TG 60:9

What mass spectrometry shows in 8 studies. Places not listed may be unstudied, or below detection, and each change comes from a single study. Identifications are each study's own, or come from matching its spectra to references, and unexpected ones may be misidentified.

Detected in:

  blood plasma (Homo sapiens) — 2 studies
  blood plasma (Gadus morhua) — 1 study
  breast milk (Homo sapiens) — 1 study
  SH-SY5Y cells (Homo sapiens) — 1 study
  esophageal squamous cell carcinoma cells (Homo sapiens) — 1 study
  monocyte-derived macrophages (Homo sapiens with Mycobacterium tuberculosis) — 1 study
  ocean water column (microbial community) — 1 study